## FA 14:0;O

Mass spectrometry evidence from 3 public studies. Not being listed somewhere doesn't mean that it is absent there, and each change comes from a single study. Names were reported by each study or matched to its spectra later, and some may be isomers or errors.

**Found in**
- cultured cells (Escherichia coli) — 1 study
- blood plasma (Homo sapiens) — 1 study
- gut contents (Mus musculus) — 1 study